== Lipids of small-intestinal mesenteric adipose tissue from wild-type Wuzhishan pigs ==

Fat surrounding the small intestine was taken from adult female Wuzhishan pigs, a Chinese miniature breed, after a 24-hour fast. Lipids were extracted with methyl tert-butyl ether and profiled by reversed-phase LC-MS in positive-ion mode. These are the wild-type controls of a study on pigs lacking both apolipoprotein E and the LDL receptor.

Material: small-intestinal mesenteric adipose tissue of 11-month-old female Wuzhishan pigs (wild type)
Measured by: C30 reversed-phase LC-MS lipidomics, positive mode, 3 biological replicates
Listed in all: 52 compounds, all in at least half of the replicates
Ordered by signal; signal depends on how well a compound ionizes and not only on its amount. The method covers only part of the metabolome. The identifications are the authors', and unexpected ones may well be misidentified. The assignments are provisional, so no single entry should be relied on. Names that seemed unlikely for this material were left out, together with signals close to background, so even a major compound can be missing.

Rank	Compound	Detected in
1	TG 16:1_18:1_18:1	3/3
2	TG 16:0_18:1_18:1	3/3
3	TG 18:2_18:2_18:2	3/3
4	TG 18:1_18:2_18:2	3/3
5	TG 18:0_18:2_18:2	3/3
6	TG 16:1_16:1_18:1	3/3
7	TG 18:2_18:2_18:3	3/3
8	TG 16:1_16:1_18:0	3/3
9	TG 16:0_16:1_16:1	3/3
10	PC 18:0_18:2	3/3
11	TG 17:0_18:1_18:1	3/3
12	TG 16:0_16:0_18:1	3/3
13	TG 18:2_18:2_20:1	3/3
14	TG 17:1_18:1_18:1	3/3
15	TG 17:1_18:1_18:2	3/3
16	DG 18:1_18:2	3/3
17	DG 16:0_18:0	3/3
18	DG 18:2_18:2	3/3
19	DG 16:0_16:0	3/3
20	PE P-18:0_20:4	3/3
21	SM 18:1;O2/18:0	3/3
22	DG 18:0_18:0	3/3
23	SM 18:1;O2/20:0	3/3
24	GlcCer 18:1;O2/22:0	3/3
25	PI 18:0_20:4	3/3
26	Sphinganine	3/3
27	Cer 18:1;O2/16:0	3/3
28	Cer 18:1;O2/22:0	3/3
29	Cer 18:1;O2/18:0	3/3
30	TG 16:0_16:0_17:0	3/3
31	Cer 18:1;O2/23:0	3/3
32	LPG 16:0	3/3
33	PE P-18:0/22:4	3/3
34	PS 18:0_20:4	3/3
35	LPC 18:1	3/3
36	PC 14:0_18:2	3/3
37	Palmitoylethanolamide	3/3
38	LPE 20:4	3/3
39	LPC 20:4	3/3
40	CE 18:1	3/3
41	LPE P-16:0	3/3
42	LPC P-16:0	3/3
43	CAR 14:0	3/3
44	CE 18:0	2/3
45	LPC P-18:1	3/3
46	CAR 16:1	3/3
47	LPG 18:0	3/3
48	CAR 14:1	3/3
49	LPC 18:3	3/3
50	CAR 2:0	3/3
51	LPC 16:1	3/3
52	2-Methylbutyrylcarnitine	3/3

Triacylglycerols built from oleate, palmitoleate, palmitate and linoleate dominate, as expected for stored fat. Membrane lipids such as phosphatidylcholines, plasmalogen phosphatidylethanolamines, sphingomyelins and ceramides, along with diacylglycerols and acylcarnitines, make up a much smaller tail. Odd-chain (17-carbon) acyl groups also appear in several triacylglycerols.